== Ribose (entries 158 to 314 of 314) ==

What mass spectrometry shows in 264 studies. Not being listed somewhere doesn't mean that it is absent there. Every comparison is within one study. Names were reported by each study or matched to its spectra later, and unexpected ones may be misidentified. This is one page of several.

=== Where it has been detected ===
* prostate (Mus musculus); 1 study
* placenta (Mus musculus); 1 study
* fetal serum (Mus musculus); 1 study
* cerebral cortex (Mus musculus); 1 study
* embryonic fibroblasts (Mus musculus); 1 study
* urine (Mus musculus); 1 study
* induced renal tubular epithelial cells (Mus musculus); 1 study
* mIMCD-3 cells (Mus musculus); 1 study
* striatum (Mus musculus); 1 study
* root (Nicotiana tabacum); 1 study
* liver (Oncorhynchus mykiss); 1 study
* blood plasma (Oryctolagus cuniculus); 1 study
* grain (Oryza sativa); 1 study
* seed (Oryza sativa); 1 study
* longissimus dorsi muscle (Ovis aries); 1 study
* rumen fluid (Ovis aries); 1 study
* rumen contents (Ovis aries); 1 study
* feces (Panthera tigris altaica); 1 study
* rhizome (Paris polyphylla); 1 study
* root (Peucedanum praeruptorum); 1 study
* stem (Peucedanum praeruptorum); 1 study
* leaf (Peucedanum praeruptorum); 1 study
* flower (Peucedanum praeruptorum); 1 study
* fruit (Peucedanum praeruptorum); 1 study
* cultured cells (Phaeodactylum tricornutum); 1 study
* leaf (Pisum sativum); 1 study
* root (Populus tremula × Populus tremuloides); 1 study
* cultured cells (Prochlorococcus marinus); 1 study
* cultured cells (Prymnesium sp.); 1 study
* cultured cells (Pseudomonas aeruginosa); 1 study
* cecal content (Rattus norvegicus); 1 study
* blood serum (Rattus norvegicus); 1 study
* urine (Rattus norvegicus); 1 study
* flower (Salix songarica); 1 study
* leaf (Salix songarica); 1 study
* ovary (Solanum lycopersicum); 1 study
* leaf (Solanum tuberosum); 1 study
* cultured cells (Staphylococcus aureus); 1 study
* cultured cells (Streptococcus pyogenes); 1 study
* embryo (Strongylocentrotus purpuratus); 1 study
* feces (Sus scrofa); 1 study
* cervix (Sus scrofa); 1 study
* colon contents (Sus scrofa); 1 study
* liver (Sus scrofa); 1 study
* heart (Sus scrofa); 1 study
* jejunal contents (Sus scrofa); 1 study
* cultured cells (Synechococcus sp.); 1 study
* pupa (Telenomus remus); 1 study
* cultured cells (Thalassiosira sp.); 1 study
* spike (Triticum aestivum); 1 study
* leaf (Triticum aestivum); 1 study
* leaf (Undaria pinnatifida); 1 study
* leaf (Vitis vinifera); 1 study
* leaf (Withania somnifera); 1 study
* agricultural soil (microbial community); 1 study
* grassland soil (microbial community); 1 study
* rhizosphere soil (microbial community with Solanum lycopersicum); 1 study
* rhizosphere soil (microbial community with Solanum lycopersicum with Ralstonia solanacearum); 1 study
* rhizosphere soil (microbial community); 1 study
* fermented vegetable (microbial community with Brassica napus with Allium chrysanthum); 1 study
* hot spring microbial mat (microbial community); 1 study
* supragingival dental plaque (microbial community with Homo sapiens); 1 study
* rhizosphere soil (microbial community with Glycine max); 1 study

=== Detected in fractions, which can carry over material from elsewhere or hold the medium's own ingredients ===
* leaf surface, surface wash (Arabidopsis thaliana); 1 study
* duodenum, mucus (Camelus bactrianus); 1 study
* jejunum, mucus (Camelus bactrianus); 1 study
* ileum, mucus (Camelus bactrianus); 1 study
* cultured cells, cell extract (Escherichia coli); 1 study
* cell lysate, cell extract (Escherichia coli); 1 study
* root, root exudates (Galium mollugo); 1 study
* root exudate (Haloxylon ammodendron); 1 study
* Ect1/E6E7 cells, culture medium (Homo sapiens with Lactobacillus crispatus); 1 study
* VK2/E6E7 cells, culture medium (Homo sapiens with Lactobacillus crispatus); 1 study
* Caco-2 cells, culture medium (Homo sapiens); 1 study
* HepaRG cells, culture medium (Homo sapiens); 1 study
* cultured cells, culture medium (Lacticaseibacillus rhamnosus); 1 study
* cultured cells, culture medium (Lactobacillus crispatus); 1 study
* leaf surface, surface exudates (Lactuca sativa with Escherichia coli); 1 study
* cultured cells, culture medium (Pseudarthrobacter oxydans); 1 study
* cultured cells, culture medium (Rhizopus microsporus); 1 study
* cultured cells, culture medium (Streptomyces sp. HU2014); 1 study

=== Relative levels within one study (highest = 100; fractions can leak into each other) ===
* Capsicum annuum: calyx 100, pericarp 44, placenta 31, seed 24, down to fruit stalk 23

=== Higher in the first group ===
* blood serum of male C57BL/6 mice | high-fat diet (NAFLD) vs standard chow, 12 weeks | 3× (n=9)
* serum of Sprague-Dawley rats | podophyllotoxin (20 mg/kg/day) vs control | 2× (n=7)
* cultured bloodstream-form Trypanosoma brucei Lister 427 cells | acoziborole-resistant vs wild type, both with acoziborole | 9.9× (n=4)
* brain of ICR mice | Coxsackievirus A6 infection (5 dpi) vs uninfected | 1.7× (n=6)
* colon tissue of male C57BL/6 mice | DSS-induced colitis vs healthy control | 3.3× (n=6)
* brain heart infusion broth culture medium of Fusobacterium mortiferum ATCC 25557 | broth after Fusobacterium mortiferum growth vs uninoculated broth | 1.6× (n=4)
* Candida glabrata cells cultured in DMEM for 3 h | 1 mM L-asparagine vs unsupplemented, both ASN2 deletion | 2.4× (n=6)
* cells of Klebsiella pneumoniae clinical isolate KPC2 vs cells of Klebsiella pneumoniae clinical isolate AJ218 | strain KPC2 vs strain AJ218, both in RPMI 1640 medium | 12× (n=6)
* cells of Phaeodactylum tricornutum CCMP 2561 cultures | 60 PSU vs 35 PSU salinity (24 h) | 3.4× (n=5)
* embryos of developing Juglans mandshurica fruit | 50 vs 30 days after pollination | 3.4× (n=3)
* feces of mice | cefoperazone in drinking water vs clean water | 5× (n=5)
* feces of mice | fecal microbiota transplantation vs none after antibiotics, both PRV-infected (2 dpi) | 8.3× (n=4)
* culture medium conditioned for 24 h by human primary fibroblasts | nicotinamide riboside (1 mM, 24 h) vs vehicle | 45× (n=3)
* topsoil (0–10 cm) from field plots of a grassland plant-exclusion experiment | bare (plant exclusion) vs vegetated grassland | 2.7× (n=7)
* hearts of mice | cardiomyocyte-specific Zeb1 knockout vs Zeb1 fl/fl littermates | 1.9× (n=6)
* Ixodes scapularis ISE6 embryonic cells | Borrelia burgdorferi infection (1 h) vs uninfected | 7.1× (n=4)
* whole zebrafish (Danio rerio) larvae at 3 dpf | Streptococcus pneumoniae hindbrain infection (24 h) vs mock injection | 1.7× (n=12)
* leaves of 2-month-old greenhouse-grown Amaranthus cruentus plants | cultivar Hopi Red Dye vs Golden Giant | 1.7× (n=3)
* leaves of field-grown Vitis vinifera 'Malvasia Fina' vines | esca scorched leaves vs healthy vines | 1.5× (n=6)
* leaves of field-grown Vitis vinifera 'Malvasia Fina' vines | esca scorched vs chlorotic leaves | 1.6× (n=6)
* leaves of Peucedanum praeruptorum plants | fruiting vs vegetative stage (leaf) | 4.3× (n=3)
* right hepatic lobe of mice | lethal-dose etomidate vs control | 1.8× (n=5)
* resected lung tissue from patients with early-stage lung adenocarcinoma | early-stage lung adenocarcinoma tumour vs paired normal adjacent tissue | 1.6× (n=65)
* needles of mature Cryptomeria fortunei trees | winter vs summer | 1.7× (n=3)
* rhizosphere soil of tomato (Solanum lycopersicum) plants | Ralstonia solanacearum inoculated vs uninoculated, both at 25 °C | 3.2× (n=6)
* rhizosphere soil of tomato (Solanum lycopersicum) plants | Ralstonia solanacearum inoculated vs uninoculated, both at 35 °C | 3× (n=6)
* non-dormant imbibed seeds of Arabidopsis thaliana | 27 h vs 15 h imbibition, Col seeds | 2.7× (n=3)
* shoots of 28-day-old soil-grown Lotus japonicus Gifu plants | 75 mM NaCl from germination vs no salt | 1.5× (n=6)
* stems of Peucedanum praeruptorum plants | fruiting vs vegetative stage (stem) | 4.2× (n=3)
* tempe made from Glycine max soybeans fermented with a Rhizopus starter | sonication 30 min at 20 °C vs no sonication | 1.6× (n=3)

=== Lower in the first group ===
* axenic amastigotes of Leishmania lainsoni EGFP clone | stationary phase vs exponential phase, axenic amastigotes | 37× (n=4)
* axenic amastigotes of Leishmania lainsoni EGFP clone | potassium antimonyl tartrate (48 h) vs untreated exponential phase, axenic amastigotes | 1.7× (n=4)
* blood serum of 87-week-old female C57BL/6J mice | 4 h time-restricted feeding (fasted overnight) vs ad libitum feeding (not fasted) | 2.8× (n=7)
* cultured bloodstream-form Trypanosoma brucei Lister 427 cells | acoziborole vs untreated, wild-type cells | 2.5× (n=4)
* brain tissue (cortex, hippocampus and thalamus) of male C57BL/6J mice | stroke ipsilateral vs sham, 2 weeks | 1.8× (n=6)
* caecal contents of juvenile BALB/c mice | LPS+OVA airway inflammation vs PBS control, females | 2.6× (n=5)
* Candida glabrata cells cultured in DMEM for 3 h | ASN2 deletion vs wild type | 2.4× (n=6)
* Staphylococcus aureus strain BPH2760 cells | human serum vs RPMI medium | 1.6× (n=6)
* Staphylococcus aureus strain BPH2819 cells | human serum vs RPMI medium | 4.1× (n=6)
* Staphylococcus aureus strain BPH2900 cells | human serum vs RPMI medium | 13× (n=6)
* Staphylococcus aureus strain BPH2947 cells | human serum vs RPMI medium | 5.8× (n=6)
* Staphylococcus aureus strain BPH2986 cells | human serum vs RPMI medium | 2.2× (n=6)
* cells of the clinical Escherichia coli isolate MS14387 | pooled human serum vs RPMI medium (2 h) | 1.8× (n=5)
* cells of Streptococcus pyogenes strain HKU419 (M1T1) | pooled human serum vs RPMI 1640 medium | 4.3× (n=6)
* cells of Streptococcus pyogenes strain 5448 (M1T1) | pooled human serum vs RPMI 1640 medium | 3.2× (n=6)
* cells of Streptococcus pyogenes strain PS003 (M77) | pooled human serum vs RPMI 1640 medium | 2.6× (n=6)
* Streptococcus pneumoniae D39 cells grown in chemically defined medium | manganese stress vs untreated | 3.5× (n=6)
* embryos of developing Juglans mandshurica fruit | 70 vs 30 days after pollination | 5.4× (n=3)
* embryos of developing Juglans mandshurica fruit | 90 vs 30 days after pollination | 23× (n=3)
* immortalized mouse embryonic fibroblasts (Pkm2 floxed, Cre-ER) | Pkm2 knockout (4-hydroxytamoxifen-induced Cre-ER) vs wild type | 1.5× (n=4)
* feces of male C57BL/6 mice | doxorubicin (5 mg/kg weekly, 5 weeks) vs saline | 2.8× (n=8)
* colonic feces of Sprague-Dawley rats | podophyllotoxin vs control | 13× (n=7)
* feces of mice | antibiotic treatment vs none, both PRV-infected (2 dpi) | 11× (n=4)
* colonic and rectal feces of neonatal Wistar rats | hypoxic-ischemic brain damage vs sham surgery, both given saline | 1.9× (n=6)
* feces of female C57BL/6J mice | antibiotic treatment vs untreated | 3.6× (n=8)
* hearts of 15-week-old male FVB mice | ErbB2 knock-in plus ERRα knockout vs wild type | 1.5× (n=8)
* top 5 mm of a hot spring chlorophototrophic microbial mat (Mushroom Spring, Yellowstone) | mid-day (13:30 h) vs night (01:00 h) | 2.2× (n=3)
* intestinal contents of male C57BL/6J mice | 12 h fasting vs ad libitum feeding | 2.4× (n=5)
* liver of adult male wild toad-headed lizards (Phrynocephalus vlangalii) | high altitude (4250 m) vs low altitude (2960 m) population | 1.7× (n=10)
* human PC-3M prostate cancer cells | KMT9α siRNA knockdown vs control siRNA (72 h) | 3.4× (n=6)
* dorsolateral prostate lobes of 24-week-old FVB mice | Hi-MYC vs wild type, both on control diet | 1.6× (n=6)
* roots of hydroponically grown peanut (Arachis hypogaea cv. Luhua 14) seedlings | NaCl stress (4 days) vs no salt | 3.1× (n=6)
* roots of potted hybrid aspen (Populus tremula × P. tremuloides) plants | prolonged 150 mM NaCl vs water, lhy-10 RNAi line | 1.8× (n=4)
* roots of potted hybrid aspen (Populus tremula × P. tremuloides) plants | prolonged 300 mM mannitol vs water, lhy-10 RNAi line | 2× (n=4)
* roots of potted hybrid aspen (Populus tremula × P. tremuloides) plants | prolonged 150 mM NaCl vs water, prr7-5 RNAi line | 1.9× (n=4)
* whole 11-day-old Arabidopsis thaliana seedlings grown on agar plates | ahp2,3,5 triple mutant vs wild type, without NaCl | 9.5× (n=3)
* whole 11-day-old Arabidopsis thaliana seedlings grown on agar plates | arr1,10,12 triple mutant vs wild type, without NaCl | 220× (n=3)
* whole 11-day-old Arabidopsis thaliana seedlings grown on agar plates | arr1,10,12 triple mutant vs wild type, both 200 mM NaCl for 24 h | 35× (n=3)
* skin of female Yulin black duck embryos | embryonic day 21 vs embryonic day 15 | 2.7× (n=6)
* taproots of greenhouse-grown sugarbeet (Beta vulgaris) plants | 120 d storage at 12 °C vs at harvest | 2.4× (n=6)
* taproots of greenhouse-grown sugarbeet (Beta vulgaris) plants | storage at 12 °C vs 5 °C, both for 120 d | 1.9× (n=6)

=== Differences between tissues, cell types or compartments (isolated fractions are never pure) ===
* Capsicum annuum | calyx vs pericarp | 1.9× higher (n=3)
* Capsicum annuum | stipe vs calyx | 3.4× lower (n=3)
* Camelus bactrianus mucus | ileal vs duodenal Peyer's patches | 1.7× higher (n=6)
* Capsicum annuum | seed vs pericarp | 1.9× lower (n=3)